## Metabolites in winter needles of wild-type Chinese cedar (Cryptomeria fortunei), positive-ion LC-MS

Needles were taken in February from 5-year-old trees of a Chinese cedar clone whose needles turn yellowish-brown in winter. This is the normal overwintering phenotype of this conifer, whose needle essential oil is rich in terpenoids. Extracts in aqueous methanol were analysed by untargeted reverse-phase liquid chromatography–mass spectrometry in positive ion mode.

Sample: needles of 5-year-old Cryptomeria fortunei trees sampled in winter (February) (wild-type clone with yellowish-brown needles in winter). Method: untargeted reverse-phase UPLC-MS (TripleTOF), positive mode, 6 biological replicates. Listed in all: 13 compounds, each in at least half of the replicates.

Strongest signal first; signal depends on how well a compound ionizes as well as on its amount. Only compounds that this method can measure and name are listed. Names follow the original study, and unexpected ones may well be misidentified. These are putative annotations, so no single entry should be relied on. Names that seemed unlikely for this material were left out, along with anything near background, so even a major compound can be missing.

* Procyanidin B1
* Procyanidin B2
* Procyanidin B3
* Quercitrin
* Astragalin
* Naringenin
* Glutamic acid
* Citric acid
* Rutin
* Glycerophosphoinositol
* Pyridoxine
* Uridine
* 12-OPDA

Procyanidin dimers (B1, B2 and B3), which are building blocks of condensed tannins, lead the list. They are followed by flavonol glycosides such as quercitrin, astragalin and rutin, and by the flavanone naringenin, which together point to active flavonoid metabolism in winter needles. The three procyanidin dimers are isomers, so telling them apart in an untargeted survey is uncertain.